## N-cis-Feruloyltyramine

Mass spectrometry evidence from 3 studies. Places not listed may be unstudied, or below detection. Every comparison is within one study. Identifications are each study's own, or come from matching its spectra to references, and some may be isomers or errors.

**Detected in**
- inflorescence (Cannabis sativa) [1 study]
- seed (Capsicum annuum) [1 study]
- calyx (Capsicum annuum) [1 study]
- fruit stalk (Capsicum annuum) [1 study]
- leaf (Solanum tuberosum) [1 study]

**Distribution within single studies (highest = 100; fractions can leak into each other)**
- Capsicum annuum: calyx 100, fruit stalk 31, seed 12, pericarp 1, down to placenta 1

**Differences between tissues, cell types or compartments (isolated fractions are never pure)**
- Capsicum annuum; calyx vs pericarp: 82× higher (n=3)
- Capsicum annuum; stipe vs calyx: 2.4× lower (n=3)
- Capsicum annuum; seed vs pericarp: 8.8× higher (n=3)